**Leu-Ala**

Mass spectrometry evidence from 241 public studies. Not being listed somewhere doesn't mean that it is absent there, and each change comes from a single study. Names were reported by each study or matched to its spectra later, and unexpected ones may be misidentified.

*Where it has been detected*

• feces (Mus musculus)  30 studies
• feces (Homo sapiens)  22 studies
• blood serum (Homo sapiens)  12 studies
• cecal contents (Mus musculus)  10 studies
• liver (Mus musculus)  7 studies
• blood plasma (Homo sapiens)  6 studies
• blood serum (Mus musculus)  5 studies
• colon contents (Mus musculus)  5 studies
• colon (Mus musculus)  4 studies
• rumen fluid (Bos taurus)  3 studies
• cecal contents (Gallus gallus)  3 studies
• saliva (Homo sapiens)  3 studies
• intestinal contents (Mus musculus)  3 studies
• cecal contents (Rattus norvegicus)  3 studies
• feces (Rattus norvegicus)  3 studies
• cultured cells (Bacillus siamensis)  2 studies
• rumen fluid (Capra hircus)  2 studies
• intestinal contents (Cyprinus carpio)  2 studies
• root (Glycine max)  2 studies
• AGS cells (Homo sapiens)  2 studies
• heart (Mus musculus)  2 studies
• tumor-associated macrophages (Mus musculus)  2 studies
• gastrocnemius muscle (Mus musculus)  2 studies
• brain (Mus musculus)  2 studies
• cultured cells (Staphylococcus aureus)  2 studies
• intestinal contents (Acrossocheilus fasciatus)  1 study
• salivary gland (Aedes aegypti)  1 study
• cultured cells (Alexandrium pacificum)  1 study
• whole body (Anopheles coluzzii with Plasmodium falciparum)  1 study
• leaf (Arabidopsis thaliana)  1 study
• leaf (Arabidopsis thaliana with Botrytis cinerea)  1 study
• mycelium (Aspergillus fumigatus)  1 study
• polyp (Aurelia coerulea)  1 study
• polyp (Aurelia coerulea with Bacillus paramycoides)  1 study
• fruiting body (Auricularia heimuer)  1 study
• leaf (Avena sativa)  1 study
• coelomic fluid (Azumapecten farreri)  1 study
• whole organism (Bombyx mori)  1 study
• whole larva (Bombyx mori)  1 study
• jejunum (Bos grunniens)  1 study
• jejunum (Bos grunniens with Escherichia coli)  1 study
• jejunum (Bos grunniens with Escherichia coli with Pediococcus pentosaceus)  1 study
• liver (Bos taurus)  1 study
• rumen epithelium (Bos taurus)  1 study
• blood plasma (Bos taurus)  1 study
• MDBK cells (Bos taurus)  1 study
• jejunal contents (Bos taurus)  1 study
• colostrum (Bos taurus)  1 study
• blood serum (Bos taurus)  1 study
• leaf (Camellia sinensis)  1 study
• tea infusion (Camellia sinensis)  1 study
• rectal contents (Capra hircus)  1 study
• feces (Cervus elaphus)  1 study
• antler tip mesenchyme (Cervus nippon)  1 study
• seed (Chenopodium quinoa)  1 study
• cultured cells (Chlorella sp.)  1 study
• pistil (Clematis)  1 study
• CHO cells (Cricetulus griseus)  1 study
• intestine (Ctenopharyngodon idella)  1 study
• hindgut (Cyprinus carpio)  1 study
• hindgut (Cyprinus carpio with Aeromonas hydrophila)  1 study
• bulbil (Dioscorea polystachya)  1 study
• cultured cells (Escherichia coli)  1 study
• feces (Felis catus)  1 study
• jejunal contents (Gallus gallus)  1 study
• leaf (Glycine max)  1 study
• seed (Glycine max)  1 study
• stem (Glycine max)  1 study
• cultured cells (Hannaella zeae)  1 study
• HEK293 cells (Homo sapiens)  1 study
• HONE-1 cells (Homo sapiens)  1 study
• colorectal tumor (Homo sapiens)  1 study
• NCI-H28 cells (Homo sapiens)  1 study
• HCT116 cells (Homo sapiens)  1 study
• colostrum (Homo sapiens)  1 study
• HK-2 cells (Homo sapiens)  1 study
• diabetic foot ulcer (Homo sapiens with Staphylococcus aureus)  1 study
• breast milk (Homo sapiens)  1 study
• thrombus (Homo sapiens)  1 study
• biliary organoids (Homo sapiens)  1 study
• AGS cells (Homo sapiens with Helicobacter pylori)  1 study
• bronchial epithelial lining fluid (Homo sapiens)  1 study
• sputum (Homo sapiens)  1 study
• leukocytes (Homo sapiens)  1 study
• activated T cells (Homo sapiens)  1 study
• cervicovaginal fluid (Homo sapiens)  1 study
• glioblastoma xenograft (Homo sapiens with Mus musculus)  1 study
• colorectum (Homo sapiens)  1 study
• intestinal contents (Micropterus salmoides)  1 study
• cecal contents (Mus musculus with Clostridioides difficile)  1 study
• hippocampus (Mus musculus)  1 study
• chondrocytes (Mus musculus)  1 study
• duodenal contents (Mus musculus)  1 study
• jejunal contents (Mus musculus)  1 study
• ileal contents (Mus musculus)  1 study
• feces (Mus musculus with Romboutsia ilealis)  1 study
• femur (Mus musculus)  1 study
• heart left ventricle (Mus musculus)  1 study
• feces (Mus musculus with Rhizopus microsporus)  1 study
• RAW264.7 cells (Mus musculus)  1 study
• hepatocellular carcinoma (Mus musculus)  1 study
• jejunum (Mus musculus)  1 study
• intestine (Mus musculus)  1 study
• colonic contents (Mus musculus)  1 study
• gut contents (Mus musculus)  1 study
• lens (Mus musculus)  1 study
• visceral white adipose tissue (Mus musculus)  1 study
• striatum (Mus musculus)  1 study
• bone marrow stromal cells (Mus musculus)  1 study
• leaf (Nicotiana benthamiana)  1 study
• cultured cells (Nostoc sp.)  1 study
• liver (Oncorhynchus mykiss)  1 study
• abdominal aorta (Oryctolagus cuniculus)  1 study
• rumen fluid (Ovis aries)  1 study
• colonic contents (Ovis aries)  1 study
• longissimus dorsi muscle (Ovis aries)  1 study
• feces (Ovis aries)  1 study
• cultured cells (Pasteurella multocida)  1 study
• fruiting body (Pleurotus geesteranus)  1 study
• cultured cells (Proteus mirabilis)  1 study
• liver (Rattus norvegicus)  1 study
• blood serum (Rattus norvegicus)  1 study
• esophagus (Rattus norvegicus)  1 study
• myocardium (Rattus norvegicus)  1 study
• CTX TNA2 cells (Rattus norvegicus)  1 study
• flower (Salix songarica)  1 study
• leaf (Salix songarica)  1 study
• cultured cells (Salmonella enterica)  1 study
• shoot (Secale cereale)  1 study
• cultured cells (Streptomyces virginiae)  1 study
• biceps femoris muscle (Sus scrofa)  1 study
• colon contents (Sus scrofa)  1 study
• jejunum (Sus scrofa)  1 study
• longissimus dorsi muscle (Sus scrofa)  1 study
• feces (Sus scrofa)  1 study
• feces (Trachemys scripta elegans)  1 study
• mycelium (Verticillium dahliae)  1 study
• leaf (Vitis vinifera)  1 study
• fermented mung bean sour liquid (microbial community with Vigna radiata)  1 study
• compost (microbial community)  1 study
• aerobic granular sludge (microbial community)  1 study
• cultured cells (microbial community)  1 study
• fermented soybean (microbial community with Glycine max)  1 study

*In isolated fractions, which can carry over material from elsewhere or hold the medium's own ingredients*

• cell suspension culture, soluble fraction (Arabidopsis thaliana)  1 study
• cultured cells, culture medium (Aspergillus fumigatus)  1 study
• cultured cells, culture medium (Bacillus subtilis)  1 study
• culture medium (Enterobacter ludwigii)  1 study
• cultured cells, culture medium (Enterococcus faecium)  1 study
• leaf, nanovesicles (Eruca vesicaria subsp. sativa)  1 study
• fruit, extracellular vesicles (Hippophae rhamnoides)  1 study
• Caco-2 cells, culture medium (Homo sapiens)  1 study
• cultured cells, culture medium (Lacticaseibacillus rhamnosus)  1 study
• cultured cells, culture medium (Saccharomyces cerevisiae)  1 study
• cultured cells, extracellular vesicles (Shewanella oneidensis)  1 study
• cultured cells, culture medium (microbial community)  1 study
• synthetic bacterial community culture, culture medium (microbial community)  1 study

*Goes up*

• brain tissue (cortex, hippocampus and thalamus) of male C57BL/6J mice; stroke ipsilateral vs sham, 4 weeks: 1.9× (n=6)
• brain tissue (cortex, hippocampus and thalamus) of male C57BL/6J mice; stroke ipsilateral vs sham, 8 weeks: 1.6× (n=6)
• cecal contents of male C57BL/6J mice; high-fat diet vs normal chow, both under normal light/dark cycle: 6.8× (n=6)
• caecal contents of juvenile BALB/c mice; LPS+OVA airway inflammation vs PBS control, females: 1.7× (n=5)
• conditioned MRS medium of Lacticaseibacillus rhamnosus M2b cultures; uric acid (6400 µmol/L, 48 h) vs MRS medium alone: 2.3× (n=6)
• feces of mice; high-fat diet vs control diet: 3.1× (n=3)
• feces of female C57BL/6J mice; antibiotic treatment vs untreated: 2.6× (n=8)
• mung bean sour liquid, a traditionally fermented food; 24 h vs 1 h of fermentation: 3.6× (n=6)
• black soybeans during Sojae Semen Praeparatum fermentation; day 5 pre-fermentation vs day 0 steamed beans: 61× (n=3)
• black soybeans during Sojae Semen Praeparatum fermentation; day 20 post-fermentation vs day 0 steamed beans: 69× (n=3)
• hearts of 15-week-old male FVB mice; ErbB2 knock-in plus ERRα knockout vs wild type: 2.1× (n=8)

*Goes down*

• serum of adult sepsis patients; carbapenem-susceptible K. pneumoniae sepsis vs culture-negative sepsis: 2× (n=15)
• bulbils of field-grown Tiegun yam (Dioscorea polystachya); expansion stage (115 days) vs initiation stage (70 days): 1.7× (n=6)
• brain heart infusion broth culture medium of Fusobacterium mortiferum ATCC 25557; broth after Fusobacterium mortiferum growth vs uninoculated broth: 4× (n=4)
• low-molecular-weight (<3 kDa) fraction of bacterial culture medium (BHI broth); Enterobacter ludwigii culture supernatant vs uninoculated medium: 2.5× (n=3)
• human stool; post-cholecystectomy diarrhea vs healthy: 1.9× (n=17)
• feces of male C57BL/6J mice; cefaclor exposure vs no antibiotic: 2.2× (n=10)
• leaves of field-grown Vitis vinifera 'Malvasia Fina' vines; esca scorched leaves vs healthy vines: 1.6× (n=6)
• leaves of field-grown Vitis vinifera 'Malvasia Fina' vines; esca scorched vs chlorotic leaves: 1.9× (n=6)

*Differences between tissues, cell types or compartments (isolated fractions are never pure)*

• Mus musculus; colonic vs duodenal contents, control mice: 23× lower (n=6)